Metabolites in juice from water-sprayed Concord grapes grown in southern Brazil

Juice was made by steam extraction and hot bottling from Vitis labrusca 'Concord' grapes grown in a southern Brazilian vineyard. The clusters were sprayed only with water, so these are the untreated controls in a study of pre-harvest methyl jasmonate, a plant hormone that can elicit polyphenol synthesis. The juice was diluted and profiled by reverse-phase liquid chromatography with negative-mode mass spectrometry.

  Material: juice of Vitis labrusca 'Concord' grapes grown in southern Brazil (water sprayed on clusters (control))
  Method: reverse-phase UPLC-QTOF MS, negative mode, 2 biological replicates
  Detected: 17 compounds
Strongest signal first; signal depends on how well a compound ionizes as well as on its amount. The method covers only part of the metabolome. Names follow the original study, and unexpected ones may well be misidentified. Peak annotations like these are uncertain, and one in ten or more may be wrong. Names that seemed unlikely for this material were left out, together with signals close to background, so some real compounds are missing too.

{"Rank": 1, "Metabolite": "Tartaric acid"}
{"Rank": 2, "Metabolite": "Myricetin 3-glucoside"}
{"Rank": 3, "Metabolite": "Isoquercitrin"}
{"Rank": 4, "Metabolite": "Epicatechin"}
{"Rank": 5, "Metabolite": "Catechin"}
{"Rank": 6, "Metabolite": "Procyanidin B1"}
{"Rank": 7, "Metabolite": "Malic acid"}
{"Rank": 8, "Metabolite": "Procyanidin B2"}
{"Rank": 9, "Metabolite": "Gallic acid"}
{"Rank": 10, "Metabolite": "Astragalin"}
{"Rank": 11, "Metabolite": "Gallocatechin"}
{"Rank": 12, "Metabolite": "trans-Caftaric acid"}
{"Rank": 13, "Metabolite": "Epigallocatechin"}
{"Rank": 14, "Metabolite": "trans-Piceid"}
{"Rank": 15, "Metabolite": "Procyanidin B4"}
{"Rank": 16, "Metabolite": "Kaempferol 3-glucuronide"}
{"Rank": 17, "Metabolite": "cis-Resveratrol"}

Tartaric acid, the characteristic organic acid of grapes, gives the strongest signal, followed by the flavonol glycosides myricetin 3-glucoside and isoquercitrin and by the flavan-3-ols epicatechin and catechin. Malic acid, procyanidin dimers, caftaric acid and the stilbene piceid are also detected. Ionization efficiency differs between compounds, so the order reflects signal strength and not relative amounts. The replicates are separate juice lots processed from grapes of a single vineyard block, not independent plots.